**CE 24:1**

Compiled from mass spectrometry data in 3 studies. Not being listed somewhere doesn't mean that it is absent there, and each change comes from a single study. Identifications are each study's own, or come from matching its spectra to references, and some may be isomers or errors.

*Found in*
- blood plasma (Homo sapiens); 1 study
- EO771 cells (Mus musculus); 1 study
- milk (Mus musculus); 1 study